Title: Serum metabolites of doxorubicin-treated female rats, negative-ion LC-MS

Female Sprague-Dawley rats received intraperitoneal doxorubicin, an anthracycline chemotherapeutic whose cumulative dose causes heart failure, once a week for five weeks. Throughout the treatment and for two weeks after it, their drinking water contained 0.9% sodium chloride, which served as the control for sodium butyrate supplementation. Blood serum collected at the end was profiled by untargeted reversed-phase LC-MS in negative ion mode.

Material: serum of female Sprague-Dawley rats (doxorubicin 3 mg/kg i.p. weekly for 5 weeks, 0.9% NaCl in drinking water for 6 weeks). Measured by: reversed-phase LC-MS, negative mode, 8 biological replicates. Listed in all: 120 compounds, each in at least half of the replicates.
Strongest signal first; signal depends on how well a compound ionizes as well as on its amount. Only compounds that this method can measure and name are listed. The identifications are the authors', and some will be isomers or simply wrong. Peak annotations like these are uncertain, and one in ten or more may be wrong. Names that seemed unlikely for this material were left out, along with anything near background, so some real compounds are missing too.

1. PI 18:0_20:4
2. LPC 16:0
3. Palmitic acid
4. PI 16:0_20:4
5. LPC 18:0
6. Oleic acid
7. LPC 20:4
8. LPC 18:1
9. FA 20:4
10. LPC 18:2
11. LPE 18:0
12. PI 18:0_20:3
13. PI 16:0_18:2
14. PE 18:0_20:4
15. Docosahexaenoic acid
16. LPC 22:6
17. FA 18:2
18. PI 16:0_20:3
19. PE 16:0_22:6
20. 3-Hydroxybutyric acid
21. PI 18:0_18:2
22. LPE 16:0
23. p-Cresol sulfate
24. Deoxycholic acid
25. PE 16:0_20:4
26. PI 16:0_22:6
27. Cholic acid
28. LPC 22:5
29. PC 18:0_20:4
30. LPC 16:1
31. LPC 17:0
32. PC 16:0_22:5
33. LPC 20:3
34. PC 16:0_18:2
35. PE 16:0_22:5
36. PE 18:0_18:2
37. PI 16:0_18:1
38. Docosapentaenoic acid
39. LPE 20:4
40. PC 16:0_20:4
41. PC 16:0_18:1
42. Cer 18:1;O2/16:0
43. Capric acid
44. Indoxyl sulfate
45. Heptadecanoic acid
46. Tryptophan
47. Adrenic acid
48. LPE 22:6
49. Phenylalanine
50. PC 18:0_22:6
51. Phosphate
52. PE 18:0_22:6
53. 3-Methyl-2-oxobutanoic acid
54. Ketoleucine
55. LPI 18:0
56. PC 18:0_18:2
57. PC 18:0_22:5
58. LPI 20:4
59. Azelaic acid
60. EPA
61. LPC 18:3
62. PC 16:0_22:6
63. FA 20:3
64. S1P
65. LPE 22:5
66. PE P-18:0/20:4
67. PE 18:0_22:5
68. LPE 18:2
69. LPC 15:0
70. Phenylacetylglycine
71. PE P-16:0/20:4
72. Indole-3-propionic acid
73. LPC 14:0
74. Tyrosine
75. Phenol sulfate
76. cis-Aconitic acid
77. Uric acid
78. 13-HODE
79. Catechol sulfate
80. Hippuric acid
81. LPC 22:4
82. PI 18:0_18:1
83. LPC 20:5
84. Benzoic acid
85. PE 16:0_18:2
86. PE 16:0_18:1
87. PE 18:1_18:2
88. LPC 20:2
89. Glycocholic acid
90. Aspartic acid
91. 12-HETE
92. Glutamine
93. Succinic acid
94. PC 18:1_20:4
95. Citric acid
96. 12,13-DiHOME
97. PC 18:0_18:1
98. LPI 16:0
99. 2-Hydroxyisocaproic acid
100. Allantoin
101. Taurodeoxycholic acid
102. LPE 18:1
103. PC 18:1_18:2
104. 4-Pyridoxic acid
105. Hydrocinnamic acid
106. Tauro-beta-muricholic acid
107. Threonine
108. Creatinine
109. PE 18:0_18:1
110. LPE 22:4
111. Uracil
112. Indolelactic acid
113. LPI 18:2
114. SM 18:1;O2/16:0
115. Indole-3-acetic acid
116. LPI 18:1
117. LPE 16:1
118. AMP
119. Cytidine
120. 3-(3-Hydroxyphenyl)propionic acid sulfate

Lysophosphatidylcholines, free fatty acids and arachidonate-containing phosphatidylinositols give the strongest signals, as expected for lipid-rich serum read in negative mode. Several microbially derived or co-metabolised compounds are present, including p-cresol sulfate, indoxyl sulfate, deoxycholic acid, indole-3-propionic acid and hippuric acid. Signal intensity depends on how readily each compound ionizes, so the ranking is not a direct measure of concentration.